## Small molecules in serum of female NOD mice given fecal microbiota from control-diet donors (negative ion mode)

Female non-obese diabetic (NOD) mice, a strain that spontaneously develops autoimmune type 1 diabetes, had their gut bacteria depleted with an oral antibiotic cocktail. They then received fecal microbiota from donor mice fed a standard semi-purified diet, and stayed on that diet themselves. Serum from clotted blood was profiled by widely targeted LC-MS/MS in multiple reaction monitoring mode, which measures a predefined panel of metabolites. This page covers compounds detected as negative ions, such as fatty acids, oxylipins, organic acids and bile acids.

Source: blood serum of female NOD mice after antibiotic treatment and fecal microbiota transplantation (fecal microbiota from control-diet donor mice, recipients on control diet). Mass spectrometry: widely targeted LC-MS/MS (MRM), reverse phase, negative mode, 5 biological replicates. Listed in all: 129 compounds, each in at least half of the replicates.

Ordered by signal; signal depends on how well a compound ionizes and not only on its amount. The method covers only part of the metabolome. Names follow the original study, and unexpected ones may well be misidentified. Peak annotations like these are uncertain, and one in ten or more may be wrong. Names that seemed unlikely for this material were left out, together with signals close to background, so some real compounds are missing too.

• Palmitic acid
• FA 18:2
• FA 16:1
• 3-Hydroxybutyric acid or 2-Hydroxybutyric acid
• 12-HETE
• Taurine
• Lauric acid
• LPE 22:6
• LPE 20:4
• Heptadecanoic acid
• LPE 18:2
• Pantothenic acid
• LPE 16:0
• Succinic acid
• beta-Muricholic acid
• Cholic acid
• LPE 18:0
• Butyrylglycine
• Azelaic acid
• FA 22:4
• 14-HDHA
• 2-Hydroxyisobutyric acid
• Pentadecanoic acid
• FA 20:2
• PC 34:2
• LPE 18:1
• 12-HEPE
• FA 20:5
• Isovalerylglycine
• Pseudouridine
• 3-Hydroxyisovaleric acid
• Allantoin
• Docosahexaenoic acid
• Daidzein
• Hexanoylglycine
• FA 18:3
• 18-HEPE
• Pyroglutamic acid
• 2-Hydroxy-3-methylbutyric acid
• Benzoic acid
• Lactic acid
• Arginine
• Glutamic acid
• 13-HODE
• Glutamine
• Glycerol 3-phosphate
• 9-HETE
• 3-Hydroxy-3-methylglutaric acid
• LPA 20:4
• LPA 16:0
• Hyodeoxycholic acid
• Creatine
• PC 36:3
• 9,10-DiHOME
• FA 22:5
• 4-Hydroxybenzoic acid
• Adipic acid
• N-Acetylalanine
• 3-Ureidopropionic acid
• 2-Hydroxyisocaproic acid
• Acetylglycine
• Cysteine
• 4-Hydroxyphenylacetic acid
• Lithocholic acid
• Uridine
• Aconitic acid
• 8-HETE
• Indole-3-propionic acid
• Biopterin
• 2-Hydroxyglutaric acid
• Myristic acid
• Kynurenine
• LPE 22:5
• LPA 18:2
• 2-Oxoglutaric acid
• Tauroursodeoxycholic acid
• Indolelactic acid
• LPE 22:4
• Glucose
• 15-HETE
• Asparagine
• 17-HDoHE
• 1,5-Anhydroglucitol
• Orotic acid
• Deoxycholic acid
• LPA 22:6
• 12,13-EpOME
• LPA 18:0
• 7-Ketolithocholic acid
• 3,4-Dihydroxyphenylacetic acid
• Taurocholic acid
• Phenylacetic acid
• Fumaric acid
• LPA 18:1
• Chenodeoxycholic acid
• Ketoleucine
• Phenyllactic acid
• 9-HODE
• 9,10-EpOME
• 4-Hydroxyhippuric acid
• N-Acetylneuraminic acid
• Threonine
• Indoleacrylic acid
• Xanthine
• Murideoxycholic acid
• 12-HHTrE
• Inosine
• Deoxyuridine
• Malic acid
• Hydroxyphenyllactic acid
• 7-Ketodeoxycholic acid
• Pyruvic acid
• Hypotaurine
• Dihydrouridine
• 2-Aminoadipic acid
• 11,12-DiHETrE
• 1-Methyluric acid
• 13-HOTrE
• 13-HDoHE
• 9-OxoODE
• 17,18-DiHETE
• 5-HETE
• 3-Hydroxyphenylacetic acid
• 15-HEPE
• 3-(3-Hydroxyphenyl)propanoic acid
• 19,20-DiHDPA
• 13-OxoODE
• Pyridoxine
• 4-HDoHE

Free fatty acids lead the list, with palmitic, linoleic (FA 18:2) and palmitoleic (FA 16:1) acids on top. 12-HETE ranks high, which fits serum: platelets release this 12-lipoxygenase product while blood clots. The rodent-specific bile acid beta-muricholic acid is detected alongside cholic acid.